## Cer 18:1;O2/25:0

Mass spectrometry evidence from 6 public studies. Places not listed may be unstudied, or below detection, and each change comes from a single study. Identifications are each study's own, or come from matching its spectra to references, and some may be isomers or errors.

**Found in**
• blood plasma (Homo sapiens): 2 studies
• blood (Homo sapiens): 1 study
• saliva (Homo sapiens): 1 study
• blood serum (Homo sapiens): 1 study
• skin (Mus musculus): 1 study
• brain (Mus musculus): 1 study
• liver (Mus musculus): 1 study

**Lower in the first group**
• human blood plasma | rheumatoid arthritis not responding to treatment vs healthy | 1.9x (n=10)